**Phenylalanine betaine**

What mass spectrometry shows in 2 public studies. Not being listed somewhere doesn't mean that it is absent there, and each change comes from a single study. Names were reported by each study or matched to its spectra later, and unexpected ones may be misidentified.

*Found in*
- urine (Homo sapiens) | 1 study
- blood (Homo sapiens) | 1 study
- blood plasma (Homo sapiens) | 1 study
- red blood cells (Homo sapiens) | 1 study

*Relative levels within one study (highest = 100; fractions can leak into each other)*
- Homo sapiens: red blood cells 100, blood 63, blood plasma 9

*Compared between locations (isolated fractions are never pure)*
- red blood cell fraction vs plasma — Homo sapiens — 7.1x higher (n=4)